Choline phospholipids, sphingomyelins and acylcarnitines in wild-type mouse heart (normal-phase LC-MS, positive mode)

Hearts from wild-type mice fed control chow for 8 weeks served as the reference group in a study of Barth syndrome, a disorder of cardiolipin remodelling caused by tafazzin loss. Freeze-dried heart tissue was extracted and lipids separated by normal-phase chromatography with positive ion detection, which suits choline-containing lipids and acylcarnitines. Species are reported by class and summed chain composition.

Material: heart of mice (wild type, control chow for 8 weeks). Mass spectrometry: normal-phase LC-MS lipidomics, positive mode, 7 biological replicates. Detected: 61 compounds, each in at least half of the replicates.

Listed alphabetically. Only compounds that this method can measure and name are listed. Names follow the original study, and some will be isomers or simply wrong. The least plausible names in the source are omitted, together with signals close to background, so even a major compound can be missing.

  CAR 14:0
  CAR 14:1
  CAR 16:0
  CAR 16:1
  CAR 18:0
  CAR 18:1
  CAR 18:2
  CAR 20:4
  LPC 16:0
  LPC 16:1
  LPC 18:0
  LPC 18:1
  LPC 18:2
  LPC 20:3
  LPC 20:4
  LPC 22:5
  LPC 22:6
  LPC O-16:0 or LPC P-16:0
  PC 32:0
  PC 32:1
  PC 34:0
  PC 34:1
  PC 34:2
  PC 36:1
  PC 36:2
  PC 36:3
  PC 36:4
  PC 38:3
  PC 38:4
  PC 38:6
  PC 40:5
  PC 40:6
  PC O-32:0 or PC P-32:0
  PC O-32:1 or PC P-32:1
  PC O-34:0 or PC P-34:0
  PC O-34:1 or PC P-34:1
  PC O-34:2 or PC P-34:2
  PC O-36:2 or PC P-36:2
  PC O-36:4 or PC P-36:4
  PC O-36:5 or PC P-36:5
  PC O-38:4 or PC P-38:4
  PC O-38:5 or PC P-38:5
  PC O-38:6 or PC P-38:6
  PC O-38:7 or PC P-38:7
  PC O-40:6 or PC P-40:6
  PC O-40:7 or PC P-40:7
  SM 32:1;O2
  SM 34:0;O2
  SM 34:1;O2
  SM 34:2;O2
  SM 36:1;O2
  SM 36:2;O2
  SM 38:1;O2
  SM 38:2;O2
  SM 40:1;O2
  SM 40:2;O2
  SM 41:1;O2
  SM 42:1;O2
  SM 42:2;O2
  SM 42:3;O2
  SPB 18:1;O2

Besides phosphatidylcholines, their ether or plasmalogen forms, lysophosphatidylcholines and sphingomyelins, the list includes long-chain acylcarnitines from C14 to C20:4, intermediates of mitochondrial fatty acid oxidation, which is the heart's main fuel source. Ether and plasmalogen forms with the same composition are not distinguished, and the tissue contains blood.